**delta-Tocopherol**

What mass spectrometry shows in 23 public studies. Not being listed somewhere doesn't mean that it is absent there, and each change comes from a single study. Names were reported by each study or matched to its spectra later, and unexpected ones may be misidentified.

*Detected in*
- feces (Homo sapiens): 5 studies
- blood plasma (Homo sapiens): 4 studies
- breast milk (Homo sapiens): 2 studies
- cecal contents (Mus musculus): 2 studies
- leaf (Amaranthus caudatus): 1 study
- seed (Amaranthus caudatus): 1 study
- seed (Amaranthus cruentus): 1 study
- seed (Amaranthus hypochondriacus): 1 study
- feces (Felis catus): 1 study
- colostrum (Homo sapiens): 1 study
- meconium (Homo sapiens): 1 study
- epididymal white adipose tissue (Mus musculus): 1 study
- skeletal muscle (Mus musculus): 1 study
- visceral white adipose tissue (Mus musculus): 1 study
- leaf (Nicotiana tabacum): 1 study
- grain (Oryza sativa): 1 study
- fruit (Panax ginseng): 1 study
- cecal content (Rattus norvegicus): 1 study

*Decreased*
- high-fat diet vs standard diet, wild type, in epididymal white adipose tissue of adult male C57BL/6J mice: 1.8x (n=5)
- high-fat diet vs standard diet, wild type, in visceral white adipose tissue of adult male C57BL/6J mice: 2.5x (n=5)
- high-fat diet vs standard diet, NQO1 transgenic, in visceral white adipose tissue of adult male C57BL/6J mice: 2.4x (n=5)